## TG 20:5_36:2

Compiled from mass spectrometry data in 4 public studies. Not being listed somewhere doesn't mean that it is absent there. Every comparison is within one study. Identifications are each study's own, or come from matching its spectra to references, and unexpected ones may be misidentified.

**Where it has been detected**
* blood serum (Homo sapiens) | 1 study
* blood plasma (Homo sapiens) | 1 study
* breast cancer cell lines (Homo sapiens) | 1 study
* EO771 cells (Mus musculus) | 1 study

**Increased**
* palmitoleic acid (5 µM, 2 days) vs DMSO — mouse EO771 breast cancer cells — 4.4x (n=3)